Negative-mode LC-MS metabolites in plasma of rats after middle cerebral artery occlusion and reperfusion

Rats underwent middle cerebral artery occlusion followed by reperfusion (MCAO/R), a standard model of ischemic stroke in which blood flow to part of the brain is blocked and then restored. Blood plasma was taken from these untreated model animals and profiled by untargeted reverse-phase LC-MS in negative ion mode. The wider study compared them with MCAO/R rats given p-hydroxybenzaldehyde, a marker component of the medicinal orchid Gastrodia elata credited with brain-protective effects.

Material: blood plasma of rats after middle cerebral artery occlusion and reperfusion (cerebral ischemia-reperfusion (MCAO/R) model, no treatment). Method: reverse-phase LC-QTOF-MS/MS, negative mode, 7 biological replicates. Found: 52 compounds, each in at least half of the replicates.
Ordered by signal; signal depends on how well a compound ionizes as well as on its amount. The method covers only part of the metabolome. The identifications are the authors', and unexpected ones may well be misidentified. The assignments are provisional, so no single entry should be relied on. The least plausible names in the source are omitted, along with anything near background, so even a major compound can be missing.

Arachidonic acid; Citric acid; Phenylalanine; Phosphate; Leucine; Tyrosine; Phenylacetylglycine; alpha-Linolenic acid; Ketoleucine; Uric acid; Malic acid; Pyruvic acid; Succinic acid; Pantothenic acid; Chenodeoxycholic acid; Myristic acid; Taurine; cis-Aconitic acid; 3-Methyl-2-oxobutanoic acid; Threonic acid; Deoxycholic acid.
2-Oxoglutaric acid; Glutamic acid; Azelaic acid; Glyceric acid; N-Acetylornithine; Pentadecanoic acid; Lauric acid; Hippuric acid; N-Acetylaspartic acid; Kynurenine; Ascorbic acid; Methionine; Phenylacetic acid; 3-Hydroxy-3-methylglutaric acid; Indole-3-acetic acid; Suberic acid; Glycolic acid; Ornithine; 2-Aminoadipic acid; 4-Hydroxybenzoic acid; Kynurenic acid.
4-Pyridoxic acid; Orotic acid; 4-Acetamidobutanoic acid; Cholic acid; AMP; Indole-3-carboxylic acid; 5-Hydroxyindoleacetic acid; Glutaric acid; Xanthosine; 2-Oxoadipic acid.

Carboxylic acids dominate, as expected in negative mode: polyunsaturated fatty acids such as arachidonic and alpha-linolenic acid, TCA cycle intermediates (citrate, cis-aconitate, 2-oxoglutarate, succinate, malate), and branched-chain keto acids including ketoleucine and 3-methyl-2-oxobutanoate, alongside leucine. Microbial co-metabolites such as phenylacetylglycine and hippurate, and bile acids, also appear.